== Polar metabolites in human head and neck squamous cell carcinoma core versus matched non-tumour mucosa ==

Surgical samples were taken from the centre of head and neck squamous cell carcinomas, avoiding any necrotic core, and from normal mucosa at least 5 cm away in the same patients, then flash frozen. Polar metabolites were extracted and measured by hydrophilic interaction liquid chromatography–mass spectrometry in positive ion mode. S-adenosylmethionine (SAM) is the cell's main methyl donor and also supplies the aminopropyl groups for polyamine synthesis, a reaction that releases 5'-methylthioadenosine; methylated nucleosides such as 1-methyladenosine come from the breakdown of methylated RNA.

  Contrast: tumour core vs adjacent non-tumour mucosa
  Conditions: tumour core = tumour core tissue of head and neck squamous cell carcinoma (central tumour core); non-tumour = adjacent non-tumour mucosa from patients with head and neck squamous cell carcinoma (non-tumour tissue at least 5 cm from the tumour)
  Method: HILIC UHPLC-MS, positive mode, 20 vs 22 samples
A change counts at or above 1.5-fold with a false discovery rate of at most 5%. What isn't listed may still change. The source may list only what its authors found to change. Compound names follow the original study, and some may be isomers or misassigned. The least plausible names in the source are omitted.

Of 5 compounds compared, 2 were higher and 1 lower in “tumour core” than in “non-tumour”.

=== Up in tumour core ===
5'-Methylthioadenosine: 3.1×, 20/20 agree; 1-Methyladenosine: 2.2×, 20/20 agree.

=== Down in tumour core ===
Carnosine: 3.9×, 18/20 agree.

5'-Methylthioadenosine and 1-methyladenosine are both higher in tumour core, and both are products of SAM use, in polyamine synthesis and RNA methylation respectively. 5'-Methylthioadenosine is normally recycled by MTAP, which is often lost in oral squamous cell carcinoma. Carnosine is lower in tumour; because it is concentrated in skeletal muscle, part of this difference may reflect muscle in the normal tissue samples rather than tumour metabolism.